TG 14:0_34:4

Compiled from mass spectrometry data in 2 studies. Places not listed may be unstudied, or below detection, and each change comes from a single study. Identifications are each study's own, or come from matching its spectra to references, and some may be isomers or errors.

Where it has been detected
- breast cancer cell lines (Homo sapiens); 1 study
- EO771 cells (Mus musculus); 1 study

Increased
- palmitoleic acid (5 µM, 2 days) vs DMSO [mouse EO771 breast cancer cells]: 3.6x (n=3)